Afzelechin

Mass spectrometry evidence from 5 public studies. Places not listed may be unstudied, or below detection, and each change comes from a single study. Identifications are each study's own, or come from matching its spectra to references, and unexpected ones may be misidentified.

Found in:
leaf (Camellia sinensis) | 2 studies
leaf (Camellia lanceoleosa) | 1 study
stem (Camellia lanceoleosa) | 1 study
flower (Camellia lanceoleosa) | 1 study
root (Fragaria x ananassa) | 1 study
fruit (Fragaria x ananassa) | 1 study

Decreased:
white vs full red stage, FaCMT3 mutant fruit — fruit of cultivated strawberry (Fragaria x ananassa 'Benihoppe') — 54-fold (n=6)

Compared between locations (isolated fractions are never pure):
root vs leaf — Camellia lanceoleosa — 24-fold lower (n=3)
stem vs leaf — Camellia lanceoleosa — 16-fold lower (n=3)